== Volatile compounds in needles of European black pine (Pinus nigra) saplings ==

Needles from the current-year terminal shoot of young European black pine trees of Austrian and Corsican origin were collected 3, 8 and 21 days after the stem was inoculated with the shoot blight fungus Diplodia sapinea or mock-inoculated. The needles are away from the inoculation site, where any systemic defence response would show up. Volatiles released from ground needles were trapped by headspace solid-phase microextraction and identified by gas chromatography–mass spectrometry. The list combines every provenance, treatment and time point.

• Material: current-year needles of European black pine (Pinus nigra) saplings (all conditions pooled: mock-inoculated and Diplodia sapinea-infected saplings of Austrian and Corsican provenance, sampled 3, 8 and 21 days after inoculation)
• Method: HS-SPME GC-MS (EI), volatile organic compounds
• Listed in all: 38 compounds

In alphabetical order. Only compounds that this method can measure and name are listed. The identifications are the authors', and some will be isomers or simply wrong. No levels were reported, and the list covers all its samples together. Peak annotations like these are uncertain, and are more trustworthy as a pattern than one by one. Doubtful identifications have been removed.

1-Penten-3-ol; 1-Penten-3-one; 3-Carene; 3-Hexenal; alpha-Cadinol; alpha-Copaene; alpha-Cubebene; alpha-Humulene; alpha-Muurolene; alpha-Pinene; alpha-Selinene; alpha-Terpinene; alpha-Terpinyl acetate; beta-Caryophyllene; beta-Copaene; beta-Elemene; beta-Phellandrene; beta-Selinene; Bornyl acetate; cis-2-Penten-1-ol; Citronellal; Citronellyl acetate; Cubenene; Eucalyptol; gamma-Cadinene; gamma-Muurolene; gamma-Terpinene; Germacrene.
Hexanal; Limonene; Linalool; Linalyl acetate; Myrcene; Pinocarvone; Sabinene; tau-Cadinol; Terpinen-4-ol; trans-2-Hexenal.

Most of the names are terpenoids typical of pine resin. They include monoterpenes such as alpha-pinene, 3-carene, limonene, myrcene and beta-phellandrene, and sesquiterpenes such as beta-caryophyllene, alpha-humulene, germacrene, gamma-cadinene and two muurolenes. The C5 and C6 green-leaf volatiles (hexanal, 3-hexenal, trans-2-hexenal, 1-penten-3-ol) come from oxidation of membrane fatty acids by the lipoxygenase pathway and can form when tissue is disrupted. Headspace sampling captures only compounds volatile enough to leave the sample, so non-volatile metabolites are not represented.